**Metabolites in cecal contents of Hy-Line Brown laying hens (negative-ion LC-MS)**

Cecal chyme was collected at slaughter from Hy-Line Brown laying hens and surveyed by untargeted reversed-phase liquid chromatography–mass spectrometry in negative ion mode. The hens had been fed a basal diet or diets in which 10%, 20% or 30% of the feed was replaced by anaerobically fermented spent substrate from Cordyceps militaris mushroom cultivation; all groups are pooled here. The caecum is the main site of microbial fermentation in the chicken gut, so its contents hold a mix of dietary residues, host secretions and bacterial products.

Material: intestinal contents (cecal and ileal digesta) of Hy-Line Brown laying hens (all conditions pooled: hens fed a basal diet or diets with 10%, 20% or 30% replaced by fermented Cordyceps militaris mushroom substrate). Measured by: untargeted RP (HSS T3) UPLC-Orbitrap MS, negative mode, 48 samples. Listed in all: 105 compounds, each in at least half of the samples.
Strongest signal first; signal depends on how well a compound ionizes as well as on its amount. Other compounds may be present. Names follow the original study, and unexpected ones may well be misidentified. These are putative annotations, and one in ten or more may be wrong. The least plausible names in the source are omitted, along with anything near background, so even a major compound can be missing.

Dodecanedioic acid; Phenylalanine; Succinic acid; Deoxycholic acid; Tryptophan; Pantothenic acid; Citric acid; N-Acetylglutamic acid; Azelaic acid; Inositol; Ribose; Inosine; Adipic acid; Gluconic acid; Mannitol; Methylsuccinic acid; Hydroxyphenyllactic acid; 3-(3-Hydroxyphenyl)propanoic acid; Ethylmalonic acid; N-Acetylaspartic acid; Enterolactone: seen in 32 of 48; gamma-Glu-Leu; LPE 18:2; Aconitic acid; 12,13-DiHOME; Asp-Tyr; Suberic acid; Pseudouridine; Taurine.
N-Acetylalanine; LPG 18:2; Asp-Phe; LPI 18:2; 2-Hydroxyisocaproic acid; Gly-Phe; Ketoleucine; 3-Hydroxybutyric acid; Malic acid; FA 18:2;O2: seen in 36 of 48; Nicotinic acid; 9-HODE; Benzoic acid: seen in 46 of 48; N-Acetylmethionine; Aspartic acid; Xanthine: seen in 47 of 48; LPG 16:0; gamma-Glu-Phe; Threonine; Ser-Glu; Catechol: seen in 45 of 48; Ala-Phe; Val-Ile; Trp-Thr: seen in 45 of 48; Uric acid; N-Acetylleucine; N-Acetylvaline; Protocatechuic acid; Ferulic acid: seen in 43 of 48.
Threonic acid; LPE 16:1: seen in 42 of 48; Ala-Ala; Arginine; 9,12,13-TriHOME: seen in 46 of 48; Citrulline: seen in 42 of 48; Deoxycytidine: seen in 47 of 48; Acetylglycine; Indole-3-propionic acid: seen in 24 of 48; Val-Phe; Allantoin: seen in 46 of 48; LPE 16:0: seen in 45 of 48; 4-Acetamidobutanoic acid; Asparagine: seen in 46 of 48; Imidazolelactic acid; N-Acetyltyrosine; Adenine; Hydrocaffeic acid; Thr-Val; Thr-Asn: seen in 43 of 48; N-Acetylornithine; Val-Lys: seen in 44 of 48; Glyceric acid; Serine; Ile-Ile: seen in 46 of 48; Hippuric acid: seen in 24 of 48; Phe-Thr: seen in 47 of 48; Ser-Tyr: seen in 47 of 48; Kynurenic acid: seen in 42 of 48.
Glucaric acid: seen in 34 of 48; Caproic acid: seen in 27 of 48; Orotic acid; Glycerophosphoglycerol; 3-Hydroxydecanoic acid; Gly-Tyr; Guanine: seen in 31 of 48; Asn-Val: seen in 25 of 48; LPG 18:1: seen in 37 of 48; Oxalic acid; Glu-Thr: seen in 41 of 48; 3-Hydroxydodecanoic acid: seen in 44 of 48; Guanosine: seen in 39 of 48; Trp-Ile: seen in 47 of 48; Imidazolepropionic acid: seen in 30 of 48; Riboflavin: seen in 27 of 48; Glutathione: seen in 37 of 48; Phosphoethanolamine: seen in 33 of 48.

Organic and dicarboxylic acids (dodecanedioic, succinic, azelaic, adipic acid) sit near the top alongside aromatic amino acids. Microbial products are prominent, such as the secondary bile acid deoxycholic acid, the lignan-derived enterolactone, indole-3-propionic acid and phenolic acids like hydroxyphenyllactic and 3-(3-hydroxyphenyl)propanoic acid. Many short dipeptides also appear, along with gamma-glutamyl dipeptides, consistent with ongoing protein digestion. The 48 replicates come from 24 hens (one per pen), so they are not all independent animals.